# CAR DC6:0

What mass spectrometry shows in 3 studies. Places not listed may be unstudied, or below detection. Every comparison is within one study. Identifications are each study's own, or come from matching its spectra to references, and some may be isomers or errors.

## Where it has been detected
blood serum (Homo sapiens) — 1 study
feces (Homo sapiens) — 1 study
blood serum (Mus musculus) — 1 study

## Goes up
inflammatory bowel disease vs healthy controls [human feces]: 14x (n=43)